TG 16:0_16:1_20:4

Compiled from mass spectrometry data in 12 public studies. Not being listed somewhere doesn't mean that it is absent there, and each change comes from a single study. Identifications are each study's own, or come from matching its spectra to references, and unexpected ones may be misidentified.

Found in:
blood plasma (Mus musculus) — 2 studies
liver (Mus musculus) — 2 studies
coelomic fluid (Azumapecten farreri) — 1 study
LIM1215 cells (Homo sapiens) — 1 study
HepG2 cells (Homo sapiens) — 1 study
PANC-1 cells (Homo sapiens) — 1 study
skin wound (Mus musculus) — 1 study
heart (Mus musculus) — 1 study
skin (Mus musculus) — 1 study
retina (Mus musculus) — 1 study
liver (Sus scrofa) — 1 study

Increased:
human HepG2 hepatoma cells; palmitate (0.25 mM, 24 h) vs untreated: 5x (n=3)